Belgian endive chicons: variety Takine versus Symphonie, both forced three weeks at 16 °C

Two Belgian endive (Cichorium intybus) varieties, Takine and Symphonie, were forced in darkness for three weeks at 16 °C, and the inner leaves of their chicons were extracted in mildly acidified water. Chicory bitterness comes from sesquiterpene lactones such as lactucin, 8-deoxylactucin and lactucopicrin and their 11,13-dihydro forms. These are found free, as 15-glycosides and as 15-oxalyl esters.

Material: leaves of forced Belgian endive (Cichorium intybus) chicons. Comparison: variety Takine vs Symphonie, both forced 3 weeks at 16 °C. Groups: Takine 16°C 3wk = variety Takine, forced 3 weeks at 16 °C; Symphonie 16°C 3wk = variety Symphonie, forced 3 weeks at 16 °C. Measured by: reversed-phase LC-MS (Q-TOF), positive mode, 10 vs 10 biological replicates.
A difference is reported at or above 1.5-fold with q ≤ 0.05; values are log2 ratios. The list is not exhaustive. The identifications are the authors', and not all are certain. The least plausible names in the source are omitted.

Of 17 compounds tested, 5 were higher and 5 lower in “Takine 16°C 3wk” than in “Symphonie 16°C 3wk”.

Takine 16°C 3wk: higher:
11,13-Dihydro-8-deoxylactucin: +2.7, 10/10 agree, q=3e-06; 1,3-Dicaffeoylquinic acid: +2.5, 10/10 agree, q=5e-05; 8-Deoxylactucin 15-glycoside: +1.9, 10/10 agree, q=0.003; Chicoric acid: +1.8, 6/6 agree, q=0.02; 11,13-Dihydro-8-deoxylactucin 15-oxalate: +0.7, 9/10 agree, q=0.005.

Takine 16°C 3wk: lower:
Tryptophan: -1.4, 10/10 agree, q=6e-05; Lactucopicrin: -1.0, 8/9 agree, q=0.005; Lactucin: -0.9, 9/10 agree, q=0.01; Lactucin 15-oxalate: -0.8, 8/10 agree, q=0.02; 11,13-Dihydrolactucopicrin 15-oxalate: -0.6, 9/10 agree, q=0.04.

Compared with Symphonie, Takine contains more of the 8-deoxylactucin series, including free 11,13-dihydro-8-deoxylactucin and 8-deoxylactucin 15-glycoside, and more of the caffeic acid esters chicoric acid and a dicaffeoylquinic acid. Lactucin, lactucopicrin, lactucin 15-oxalate and 11,13-dihydrolactucopicrin 15-oxalate are lower in Takine.